## Oxylipin release from human platelets across thrombin and collagen-related peptide doses

Washed platelets from healthy human donors were left unstimulated or were stimulated for 5 minutes with thrombin (0.01 or 1 U/ml) or with collagen-related peptide (1 or 5 µg/ml). The cell-free supernatants were analysed with a targeted LC-MRM assay for free fatty acids and oxylipins. Thrombin activates platelets through the protease-activated receptors PAR1 and PAR4. Collagen-related peptide acts through the collagen receptor glycoprotein VI.

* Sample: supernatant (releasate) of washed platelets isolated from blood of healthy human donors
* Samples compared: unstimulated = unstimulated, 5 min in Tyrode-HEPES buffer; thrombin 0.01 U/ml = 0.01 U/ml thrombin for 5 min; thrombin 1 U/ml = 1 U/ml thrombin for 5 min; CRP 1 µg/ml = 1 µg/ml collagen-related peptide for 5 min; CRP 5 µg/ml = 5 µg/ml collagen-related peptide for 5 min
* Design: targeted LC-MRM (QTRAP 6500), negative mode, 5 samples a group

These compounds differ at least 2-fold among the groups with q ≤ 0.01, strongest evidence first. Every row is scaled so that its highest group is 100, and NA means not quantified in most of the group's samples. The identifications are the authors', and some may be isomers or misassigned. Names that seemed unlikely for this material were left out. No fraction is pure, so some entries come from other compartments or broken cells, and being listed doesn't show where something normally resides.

| Metabolite | unstimulated | thrombin 0.01 U/ml | thrombin 1 U/ml | CRP 1 µg/ml | CRP 5 µg/ml |
| --- | --- | --- | --- | --- | --- |
| 12-HETE | <1 | <1 | 38 | 22 | 100 |
| Arachidonic acid | 1 | 2 | 67 | 38 | 100 |
| 12-HHTrE | <1 | 1 | 100 | 17 | 59 |
| TXB2 | 1 | 2 | 100 | 20 | 75 |
| 12-HEPE | 2 | 3 | 30 | 21 | 100 |
| 9-HODE | 5 | 6 | 100 | 17 | 51 |
| 13-HODE | 16 | 15 | 100 | 34 | 61 |
| EPA | 42 | 42 | 98 | 58 | 100 |

At 0.01 U/ml thrombin, the levels stay close to those of unstimulated platelets. The highest levels come with 1 U/ml thrombin or with 5 µg/ml collagen-related peptide, and 1 µg/ml of the peptide gives intermediate values. Free arachidonic acid rises together with its products 12-HETE, 12-HHTrE and TXB2. Arachidonic acid and 12-HETE peak with 5 µg/ml collagen-related peptide, whereas 12-HHTrE and TXB2 peak with 1 U/ml thrombin.